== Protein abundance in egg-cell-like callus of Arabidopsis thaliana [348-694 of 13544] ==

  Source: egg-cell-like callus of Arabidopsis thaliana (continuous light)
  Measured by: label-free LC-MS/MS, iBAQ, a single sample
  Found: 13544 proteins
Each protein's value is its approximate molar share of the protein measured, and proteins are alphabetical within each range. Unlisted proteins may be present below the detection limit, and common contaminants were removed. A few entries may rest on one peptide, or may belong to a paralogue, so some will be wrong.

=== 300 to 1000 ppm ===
  AAC2, ADP,ATP carrier protein 2, mitochondrial [P40941]
  ACO1, Aconitate hydratase 1 [Q42560]
  ACT2, Actin-2 [Q96292]
  ADF3, Actin-depolymerizing factor 3 [Q9ZSK4]
  AGAL3, Alpha-galactosidase 3 [Q8VXZ7]
  AKR2B, Ankyrin repeat domain-containing protein 2B [Q29Q26]
  ALATS, Alanine--tRNA ligase [P36428]
  ALS, Acetolactate synthase, chloroplastic [P17597]
  ALY2, THO complex subunit 4B [Q8L719]
  AOC3, Allene oxide cyclase 3, chloroplastic [Q9LS01]
  APA1, Aspartic proteinase A1 [O65390]
  ARP4, Actin-related protein 4 [Q84M92]
  ASP1, Aspartate aminotransferase, mitochondrial [P46643]
  ASP5, Aspartate aminotransferase, chloroplastic [P46248]
  At1g06550, 3-hydroxyisobutyryl-CoA hydrolase-like protein 5 [Q9SHJ8]
  At1g07750, AT1G07750 protein [AT1G07750]
  At1g08110, Lactoylglutathione lyase [Q8H0V3]
  At1g09620, Leucine--tRNA ligase, cytoplasmic [F4I116]
  At1g09640, Probable elongation factor 1-gamma 1 [O04487]
  At1g14810, Semialdehyde dehydrogenase family protein [AT1G14810]
  At1g17710, Inorganic pyrophosphatase 2 [Q9FZ62]
  At1g18070, T10F20.8 protein [AT1G18070]
  At1g21080, At1g21080/T22I11_9 [AT1G21080]
  At1g23190, Probable phosphoglucomutase, cytoplasmic 1 [O49299]
  AT1G29250
  At1g29880, Glycine--tRNA ligase, mitochondrial 1 [O23627]
  At1g30630, Coatomer subunit epsilon-1 [Q9SA78]
  At1g30730, Berberine bridge enzyme-like 11 [Q9SA88]
  At1g48750, (thale cress) hypothetical protein [AT1G48750]
  At1g65150, T23K8.6 [AT1G65150]
  At1g70730, Probable phosphoglucomutase, cytoplasmic 2 [Q9SGC1]
  At1g73230, Nascent polypeptide-associated complex subunit beta [Q9CAT7]
  At1g74260, Probable phosphoribosylformylglycinamidine synthase, chloroplastic/mitochondrial [Q9M8D3]
  At1g78150, (thale cress) hypothetical protein [AT1G78150]
  At1g78850, EP1-like glycoprotein 3 [Q9ZVA4]
  AT2G18740
  At2g19940, Probable N-acetyl-gamma-glutamyl-phosphate reductase, chloroplastic [Q93Z70]
  At2g21160, Translocon-associated protein subunit alpha [P45434]
  At2g21870, Probable ATP synthase 24 kDa subunit, mitochondrial [Q9SJ12]
  At2g25970, K Homology domain-containing protein [AT2G25970]
  At2g30620, Histone H1.2 [P26569]
  At2g33210, Chaperonin CPN60-like 1, mitochondrial [Q8L7B5]
  At2g34040, Apoptosis inhibitory protein 5 (API5) [AT2G34040]
  At2g40660, Nucleic acid-binding, OB-fold-like protein [AT2G40660]
  At2g45300, 3-phosphoshikimate 1-carboxyvinyltransferase, chloroplastic [P05466]
  At2g45640, Histone deacetylase complex subunit SAP18 [O64644]
  At3g07230, Wound-induced basic protein [AT3G07230]
  At3g08943, ARM repeat superfamily protein [AT3G08943]
  At3g13930, Dihydrolipoyllysine-residue acetyltransferase component 2 of pyruvate dehydrogenase complex, mitochondrial [Q8RWN9]
  At3g17020, AT3g17020/K14A17_14 [AT3G17020]
  At3g21140, Pyridoxamine 5'-phosphate oxidase family protein [AT3G21140]
  At3g22845, Transmembrane emp24 domain-containing protein p24beta3 [Q9LIL4]
  At3g28580, AAA-ATPase At3g28580 [Q9LJJ7]
  At3g48140, (thale cress) hypothetical protein [AT3G48140]
  At3g52300, ATP synthase subunit d, mitochondrial [Q9FT52]
  AT3G52500
  At3g54400, Peptidase A1 domain-containing protein [AT3G54400]
  At3g55410, 2-oxoglutarate dehydrogenase, E1 subunit-like protein [AT3G55410]
  At3g55430, glucan endo-1,3-beta-D-glucosidase [AT3G55430]
  AT3G61820
  At3g62120, Proline--tRNA ligase, cytoplasmic [Q9M1R2]
  At4g00580, COP1-interacting protein-like protein [AT4G00580]
  At4g10320, Isoleucine--tRNA ligase, cytoplasmic [F4JLM5]
  AT4G10750
  At4g13360, 3-hydroxyisobutyryl-CoA hydrolase-like protein 3, mitochondrial [Q9T0K7]
  At4g13780, Methionine--tRNA ligase, cytoplasmic [Q9SVN5]
  AT4G16450
  At4g17830, Acetylornithine deacetylase [Q9C5C4]
  At4g19880, Uncharacterized protein At4g19880 [AT4G19880]
  At4g21580, Enoyl reductase (ER) domain-containing protein [AT4G21580]
  At4g22670, FAM10 family protein At4g22670 [Q93YR3]
  At4g30220, Probable small nuclear ribonucleoprotein F [Q9SUM2]
  At4g31480, Coatomer subunit beta-1 [Q9SV21]
  At4g34450, Coatomer subunit gamma [Q0WW26]
  At5g01650, Tautomerase/MIF superfamily protein [AT5G01650]
  At5g06060, Tropinone reductase homolog At5g06060 [Q9LHT0]
  At5g08180, H/ACA ribonucleoprotein complex subunit 2-like protein [Q9LEY9]
  At5g08530, NADH dehydrogenase [ubiquinone] flavoprotein 1, mitochondrial [Q9FNN5]
  AT5G14030
  At5g14590, Isocitrate dehydrogenase [NADP], chloroplastic/mitochondrial [Q8LPJ5]
  At5g15910, NAD(P)-binding Rossmann-fold superfamily protein [AT5G15910]
  At5g21105, L-ascorbate oxidase [AT5G21105]
  AT5G25757
  At5g26710, Glutamate--tRNA ligase, cytoplasmic [O82462]
  At5g27470, Serine--tRNA ligase, cytoplasmic [Q39230]
  At5g28840, GDP-mannose 3,5-epimerase [Q93VR3]
  At5g44380, Berberine bridge enzyme-like 24 [Q9FKV0]
  AT5G48650
  At5g55070, Dihydrolipoyllysine-residue succinyltransferase component of 2-oxoglutarate dehydrogenase complex 1, mitochondrial [Q9FLQ4]
  AT5G56350
  At5g59870, Probable histone H2A.7 [Q9FJE8]
  AT5G60160
  ATOZI1 [AT4G00860]
  BAG7, BAG family molecular chaperone regulator 7 [Q9LVA0]
  BAS1, 2-Cys peroxiredoxin BAS1, chloroplastic [Q96291]
  BCB, Blue copper protein [Q07488]
  BRR2A, DExH-box ATP-dependent RNA helicase DExH12 [Q9SYP1]
  CAM6, Calmodulin-6 [Q03509]
  CARA, Carbamoyl phosphate synthase small chain, chloroplastic [Q9LVW7]
  CARB, Carbamoyl phosphate synthase arginine-specific large chain, chloroplastic [Q42601]
  CAT2, Catalase-2 [P25819]
  CBF5, H/ACA ribonucleoprotein complex subunit 4 [Q9LD90]
  CCOAOMT1, Caffeoyl-CoA O-methyltransferase 1 [O49499]
  CCT3, T-complex protein 1 subunit gamma [Q84WV1]
  CCT4, T-complex protein 1 subunit delta [Q9LV21]
  CCT5, T-complex protein 1 subunit epsilon [O04450]
  CCT8, T-complex protein 1 subunit theta [Q94K05]
  CEL3, Endoglucanase 9 [Q9C9H5]
  CLC2, Clathrin light chain 2 [O04209]
  CLO, 110 kDa U5 small nuclear ribonucleoprotein component CLO [Q9LNC5]
  CML13, Probable calcium-binding protein CML13 [Q94AZ4]
  CML27, Probable calcium-binding protein CML27 [Q9LE22]
  CPN60B1, Chaperonin 60 subunit beta 1, chloroplastic [P21240]
  CRT1, Calreticulin-1 [O04151]
  CRT2, Calreticulin-2 [Q38858]
  CSD1, Superoxide dismutase [Cu-Zn] 1 [P24704]
  CSP4, Cold shock domain-containing protein 4 [Q38896]
  CWINV1, Beta-fructofuranosidase, insoluble isoenzyme CWINV1 [Q43866]
  CYC1-1, Cytochrome c1 1, heme protein, mitochondrial [Q9LK29]
  CYOP, Probable cytosolic oligopeptidase A [Q949P2]
  CYP18-2, Peptidyl-prolyl cis-trans isomerase CYP18-2 [Q9SIH1]
  CYP19-3, Peptidyl-prolyl cis-trans isomerase CYP19-3 [Q38867]
  CYP20-1, Peptidyl-prolyl cis-trans isomerase CYP20-1 [Q9SP02]
  CYS1, Cysteine proteinase inhibitor 1 [Q945Q1]
  CYSC1, Bifunctional L-3-cyanoalanine synthase/cysteine synthase C1, mitochondrial [Q9S757]
  CYTC-1, Cytochrome c-1 [O23138]
  DAPF, Diaminopimelate epimerase, chloroplastic [Q9LFG2]
  DDI1, Protein DNA-DAMAGE INDUCIBLE 1 [Q1EBV4]
  DSK2B, Ubiquitin domain-containing protein DSK2b [Q9SII8]
  DTC, Mitochondrial dicarboxylate/tricarboxylate transporter DTC [Q9C5M0]
  E1 ALPHA, Pyruvate dehydrogenase E1 component subunit alpha-1, mitochondrial [P52901]
  ECR1, NEDD8-activating enzyme E1 catalytic subunit [O65041]
  ECT1, YTH domain-containing protein ECT1 [Q3MK94]
  EIF4A3, Eukaryotic initiation factor 4A-III homolog [Q94A52]
  EIF6-2, Eukaryotic translation initiation factor 6-2 [Q9M060]
  EMB1144, Chorismate synthase, chloroplastic [P57720]
  EMB1241 [AT5G17710]
  EMB3004, Bifunctional 3-dehydroquinate dehydratase/shikimate dehydrogenase, chloroplastic [Q9SQT8]
  ENO1, Enolase 1, chloroplastic [Q9C9C4]
  ENODL14, Early nodulin-like protein 14 [Q9SK27]
  ENODL15, Early nodulin-like protein 15 [Q9SZ51]
  ERD14, Dehydrin ERD14 [P42763]
  ERF1-2, Eukaryotic peptide chain release factor subunit 1-2 [Q9LPV8]
  EXLA3, Expansin-like A3 [Q9LZT5]
  FD3, Ferredoxin-3, chloroplastic [Q9ZQG8]
  FKBP62, Peptidyl-prolyl cis-trans isomerase FKBP62 [Q38931]
  FLA8, Fasciclin-like arabinogalactan protein 8 [O22126]
  FOLD2, Bifunctional protein FolD 2 [Q9LHH7]
  FQR1, NAD(P)H dehydrogenase (quinone) FQR1 [Q9LSQ5]
  GAD2, Glutamate decarboxylase 2 [Q42472]
  GAMMACA1, Gamma carbonic anhydrase 1, mitochondrial [Q9FWR5]
  GAMMACA3, Gamma carbonic anhydrase 3, mitochondrial [Q94AU7]
  GAPCP1, Glyceraldehyde-3-phosphate dehydrogenase GAPCP1, chloroplastic [Q9SAJ6]
  GDCST, Aminomethyltransferase, mitochondrial [O65396]
  GDH1, Glutamate dehydrogenase 1 [Q43314]
  GDI1, Guanosine nucleotide diphosphate dissociation inhibitor 1 [Q96254]
  GLP4, Germin-like protein subfamily 2 member 1 [P94014]
  GNAT8, GCN5-related N-acetyltransferase 8 [Q9ZV06]
  GPX2, Probable glutathione peroxidase 2 [O04922]
  GRF1, 14-3-3-like protein GF14 chi [P42643]
  GRF2, 14-3-3-like protein GF14 omega [Q01525]
  GRF6, 14-3-3-like protein G-BOX factor 14 lambda [P48349]
  GRF7, 14-3-3-like protein GF14 nu [Q96300]
  GRXC2, Glutaredoxin-C2 [Q9FNE2]
  GSH1, Glutamate--cysteine ligase, chloroplastic [P46309]
  GSTU13, Glutathione S-transferase U13 [Q9FUS6]
  HIR2, Hypersensitive-induced response protein 2 [Q9CAR7]
  HIRD11, Dehydrin HIRD11 [Q9SLJ2]
  HOP1, Hsp70-Hsp90 organizing protein 1 [Q9LNB6]
  HOP2, Hsp70-Hsp90 organizing protein 2 [Q5XEP2]
  HS1, Stress-response A/B barrel domain-containing protein HS1 [Q9LUV2]
  HSP90-5, Heat shock protein 90-5, chloroplastic [Q9SIF2]
  HSP90-7, Endoplasmin homolog [Q9STX5]
  IAR4, Pyruvate dehydrogenase E1 component subunit alpha-2, mitochondrial [Q8H1Y0]
  IBI1, Aspartate--tRNA ligase 2, cytoplasmic [Q9M084]
  IMDH2, 3-isopropylmalate dehydrogenase 2, chloroplastic [P93832]
  IMPA1, Importin subunit alpha-1 [Q96321]
  IMPA2, Importin subunit alpha-2 [F4JL11]
  ISPH, 4-hydroxy-3-methylbut-2-enyl diphosphate reductase, chloroplastic [Q94B35]
  JAL16, Jacalin-related lectin 16 [O80735]
  KAB1, Probable voltage-gated potassium channel subunit beta [O23016]
  KAS1, 3-oxoacyl-[acyl-carrier-protein] synthase I, chloroplastic [P52410]
  LRX3, Leucine-rich repeat extensin-like protein 3 [Q9T0K5]
  LSM3B, Sm-like protein LSM3B [Q9C6K5]
  MAGO, Protein mago nashi homolog [O23676]
  MAP65-1, 65-kDa microtubule-associated protein 1 [Q9FLP0]
  MBD10, Methyl-CpG-binding domain-containing protein 10 [Q9XI36]
  MORF8, Multiple organellar RNA editing factor 8, chloroplastic/mitochondrial [Q9LKA5]
  MPA1, Puromycin-sensitive aminopeptidase [Q8H0S9]
  MPC1, Mitochondrial pyruvate carrier 1 [Q949R9]
  MSBP1, Membrane steroid-binding protein 1 [Q9XFM6]
  MSI1, Histone-binding protein MSI1 [O22467]
  MSI4, WD-40 repeat-containing protein MSI4 [O22607]
  MTACP2, Acyl carrier protein 2, mitochondrial [O80800]
  MUR1, GDP-mannose 4,6 dehydratase 2 [P93031]
  NAA15, N-terminal acetyltransferase A complex auxiliary subunit NAA15 [Q8VZM1]
  NAD7, NADH dehydrogenase [ubiquinone] iron-sulfur protein 2 [P93306]
  NAP1;1, Nucleosome assembly protein 1;1 [Q9SZI2]
  NDPK3, Nucleoside diphosphate kinase III, chloroplastic/mitochondrial [O49203]
  NHL3, NDR1/HIN1-like protein 3 [Q9FNH6]
  NIFS1, Cysteine desulfurase, mitochondrial [O49543]
  NIT3, Nitrilase 3 [P46010]
  NRP1, NAP1-related protein 1 [Q9CA59]
  NTF2A, Nuclear transport factor 2A [Q9FZK4]
  NTR2, Thioredoxin reductase 2 [Q39242]
  NUCL1, Nucleolin 1 [Q9FVQ1]
  NUDT1, Nudix hydrolase 1 [Q9CA40]
  OASA1, Cysteine synthase 1 [P47998]
  OASC, Cysteine synthase, mitochondrial [Q43725]
  OEP163, Outer envelope pore protein 16-3, chloroplastic/mitochondrial [O48528]
  OEP24B, Outer envelope pore protein 24B, chloroplastic [Q8H0Y1]
  OTC, Ornithine transcarbamylase, chloroplastic [O50039]
  PAB4, Polyadenylate-binding protein 4 [O22173]
  PAC1, Proteasome subunit alpha type-4-A [O81148]
  PAE7, Pectin acetylesterase 7 [Q940J8]
  PAL1, Phenylalanine ammonia-lyase 1 [P35510]
  PATL2, Patellin-2 [Q56ZI2]
  PBB1, Proteasome subunit beta type-7-A [O23710]
  PBD1, Proteasome subunit beta type-2-A [O23714]
  PCAP1, Plasma membrane-associated cation-binding protein 1 [Q96262]
  PDC1, Pyruvate decarboxylase 1 [O82647]
  PDCB1, PLASMODESMATA CALLOSE-BINDING PROTEIN 1 [Q9FNQ2]
  PDIL1-1, Protein disulfide isomerase-like 1-1 [Q9XI01]
  PDIL1-2, Protein disulfide isomerase-like 1-2 [Q9SRG3]
  PDIL1-4, Protein disulfide isomerase-like 1-4 [Q9FF55]
  PDIL2-1, Protein disulfide-isomerase like 2-1 [O22263]
  PDIL2-3, Protein disulfide-isomerase 2-3 [O48773]
  PED1, 3-ketoacyl-CoA thiolase 2, peroxisomal [Q56WD9]
  PER32, Peroxidase 32 [Q9LHB9]
  PER37, Peroxidase 37 [Q9LDN9]
  PGD3, 6-phosphogluconate dehydrogenase, decarboxylating 3, chloroplastic [Q9FFR3]
  PHB2, Prohibitin-2, mitochondrial [Q9ZNT7]
  PHB6, Prohibitin-6, mitochondrial [Q9SIL6]
  PIN1, Peptidyl-prolyl cis-trans isomerase Pin1 [Q9SL42]
  PIP1-2, Aquaporin PIP1-2 [Q06611]
  PKP1, Plastidial pyruvate kinase 1, chloroplastic [Q9LIK0]
  PKP2, Plastidial pyruvate kinase 2 [Q9FLW9]
  PLAT1, PLAT domain-containing protein 1 [O65660]
  PMD2, Peroxisomal and mitochondrial division factor 2 [Q9SHJ6]
  PME3, Pectinesterase/pectinesterase inhibitor 3 [O49006]
  PNSL5, Photosynthetic NDH subunit of lumenal location 5, chloroplastic [Q9ASS6]
  PP2A4, Serine/threonine-protein phosphatase PP2A-4 catalytic subunit [P48578]
  PPC2, Phosphoenolpyruvate carboxylase 2 [Q5GM68]
  PRF1, Profilin-1 [Q42449]
  PRP19B, Pre-mRNA-processing factor 19 homolog 2 [O22785]
  PRR2, Pinoresinol reductase 2 [Q9SVP6]
  PRS4, Ribose-phosphate pyrophosphokinase 4 [Q680A5]
  PRXIIF, Peroxiredoxin-2F, mitochondrial [Q9M7T0]
  PS2, Inorganic pyrophosphatase 1 [Q67YC0]
  PTP1, Protein-tyrosine-phosphatase PTP1 [O82656]
  PUMP1, Mitochondrial uncoupling protein 1 [O81845]
  QCR9, Cytochrome b-c1 complex subunit 9, mitochondrial [Q9LXJ2]
  RABB1C, Ras-related protein RABB1c [P92963]
  RABC1, Ras-related protein RABC1 [O23657]
  RABE1C, Ras-related protein RABE1c [P28186]
  RABG3F, Ras-related protein RABG3f [Q9LS94]
  RANBP1A, Ran-binding protein 1 homolog a [Q9LMK7]
  RBP45A, Polyadenylate-binding protein RBP45A [Q9FPJ8]
  RD21A, Cysteine proteinase RD21A [P43297]
  RH11, DEAD-box ATP-dependent RNA helicase 11 [Q8LA13]
  RH53, DEAD-box ATP-dependent RNA helicase 53, mitochondrial [Q9LUW5]
  RIDA, Reactive Intermediate Deaminase A, chloroplastic [Q94JQ4]
  RPI3, Probable ribose-5-phosphate isomerase 3, chloroplastic [Q9S726]
  RPL13AB, Large ribosomal subunit protein uL13y [Q9LRX8]
  RPL14A, Large ribosomal subunit protein eL14z [Q9SIM4]
  RPL18B, Large ribosomal subunit protein eL18y [P42791]
  RPL19C, Large ribosomal subunit protein eL19y [P49693]
  RPL24B, Large ribosomal subunit protein eL24y [P38666]
  RPL27C, Large ribosomal subunit protein eL27x [P51419]
  RPL32B, Large ribosomal subunit protein eL32y [Q9FHG2]
  RPL34A, Large ribosomal subunit protein eL34z [Q42351]
  RPL35AB, Large ribosomal subunit protein eL33z [Q9FZH0]
  RPL36A, Large ribosomal subunit protein eL36z [O80929]
  RPL36C, Large ribosomal subunit protein eL36x [Q9LZ57]
  RPL37C, Large ribosomal subunit protein eL37x [Q8LEM8]
  RPL7C, Large ribosomal subunit protein uL30x [P60039]
  RPN10, 26S proteasome non-ATPase regulatory subunit 4 homolog [P55034]
  RPN1A, 26S proteasome non-ATPase regulatory subunit 2 homolog A [Q9SIV2]
  RPN5A, 26S proteasome non-ATPase regulatory subunit 12 homolog A [Q9FIB6]
  RPN8A, 26S proteasome non-ATPase regulatory subunit 7 homolog A [O24412]
  RPP2C, Large ribosomal subunit protein P2x [Q9LH85]
  RPS10B, Small ribosomal subunit protein eS10y [Q9FFS8]
  RPS12C, Small ribosomal subunit protein eS12y [Q9SKZ3]
  RPS19A, Small ribosomal subunit protein eS19z [Q9SGA6]
  RPS20B, Small ribosomal subunit protein uS10y [Q9STY6]
  RPS25B, Small ribosomal subunit protein eS25y [Q9SIK2]
  RPS3AA, Small ribosomal subunit protein eS1z [Q9CAV0]
  RPS7B, Small ribosomal subunit protein eS7y [Q9M885]
  RPT2A, 26S proteasome regulatory subunit 4 homolog A [Q9SZD4]
  RPT5A, 26S proteasome regulatory subunit 6A homolog A [Q9SEI2]
  RPT5B, 26S proteasome regulatory subunit 6A homolog B [O04019]
  RSZ21, Serine/arginine-rich splicing factor RSZ21 [O81127]
  RSZ22, Serine/arginine-rich splicing factor RSZ22 [O81126]
  RTNLB1, Reticulon-like protein B1 [Q9SUR3]
  SAM1, S-adenosylmethionine synthase 1 [P23686]
  SAR1A, Small COPII coat GTPase SAR1A [O04834]
  SCPL46, Serine carboxypeptidase-like 46 [Q8VY01]
  SDH5, Succinate dehydrogenase subunit 5, mitochondrial [Q9SX77]
  SDH6, Succinate dehydrogenase subunit 6, mitochondrial [Q941A6]
  SEC61G2 [AT5G50460]
  SFGH, S-formylglutathione hydrolase [Q8LAS8]
  SGT1B, Protein SGT1 homolog B [Q9SUT5]
  SHM3, Serine hydroxymethyltransferase 3, chloroplastic [Q94JQ3]
  SIR, Assimilatory sulfite reductase (ferredoxin), chloroplastic [Q9LZ66]
  sks17 [AT5G66920]
  SKS2, Monocopper oxidase-like protein SKS2 [Q9FHN6]
  SMD3B, Small nuclear ribonucleoprotein SmD3b [Q9LM92]
  SMT1, Cycloartenol-C-24-methyltransferase [Q9LM02]
  SOT16, Cytosolic sulfotransferase 16 [Q9C9D0]
  SPDSYN1, Spermidine synthase 1 [Q9ZUB3]
  SPP2, Probable sucrose-phosphatase 2 [Q9SJ66]
  SR34, Serine/arginine-rich-splicing factor SR34 [O22315]
  SSL11, Protein STRICTOSIDINE SYNTHASE-LIKE 11 [P92976]
  SSL12, Protein STRICTOSIDINE SYNTHASE-LIKE 12 [P94111]
  SSU1, 3-isopropylmalate dehydratase small subunit 1 [Q9ZW85]
  SYNC1, Asparagine--tRNA ligase, cytoplasmic 1 [Q9SW96]
  THFS, Formate--tetrahydrofolate ligase [Q9SPK5]
  THRRS, Threonine--tRNA ligase, mitochondrial 1 [O04630]
  TIF3A1, Eukaryotic translation initiation factor 3 subunit A [Q9LD55]
  TIF3B1, Eukaryotic translation initiation factor 3 subunit B [Q9C5Z1]
  TIF3C1, Eukaryotic translation initiation factor 3 subunit C [O49160]
  TIF3H1, Eukaryotic translation initiation factor 3 subunit H [Q9C5Z2]
  TIF3K1, Eukaryotic translation initiation factor 3 subunit K [Q9SZA3]
  TIL, Temperature-induced lipocalin-1 [Q9FGT8]
  TOM40-1, Mitochondrial import receptor subunit TOM40-1 [Q9LHE5]
  TPP2, Tripeptidyl-peptidase 2 [F4JVN6]
  TS1, Threonine synthase 1, chloroplastic [Q9S7B5]
  TSN1, Ribonuclease TUDOR 1 [Q8VZG7]
  TUBB6, Tubulin beta-6 chain [P29514]
  TUFA, Elongation factor Tu, chloroplastic [P17745]
  U2A', U2 small nuclear ribonucleoprotein A' [P43333]
  UBA2, Ubiquitin-activating enzyme E1 2 [P92974]
  UBC36, Ubiquitin-conjugating enzyme E2 36 [Q9FZ48]
  UBP14, Ubiquitin carboxyl-terminal hydrolase 14 [Q8L6Y1]
  UBP1C, Oligouridylate-binding protein 1C [Q9LJH8]
  UCH3, Ubiquitin carboxyl-terminal hydrolase 3 [Q8GWE1]
  UCR1-1, Cytochrome b-c1 complex subunit Rieske-1, mitochondrial [Q94JS0]
  UCRQ-2, Cytochrome b-c1 complex subunit 8-2, mitochondrial [Q9FLB7]
  UCRY, Cytochrome b-c1 complex subunit 10, mitochondrial [Q94K78]
  UEV1C, Ubiquitin-conjugating enzyme E2 variant 1C [Q9SJ44]
  UGP2, UTP--glucose-1-phosphate uridylyltransferase 2 [Q9M9P3]
  UXS3, UDP-glucuronic acid decarboxylase 3 [Q9FIE8]
  VDAC4, Mitochondrial outer membrane protein porin 4 [Q9FKM2]
  VHA-C, V-type proton ATPase subunit C [Q9SDS7]
  WIN1, Acetylornithine aminotransferase, chloroplastic/mitochondrial [Q9M8M7]
  XTH24, Xyloglucan endotransglucosylase/hydrolase protein 24 [P24806]
  Y14, RNA-binding protein Y14 [F4I9J7]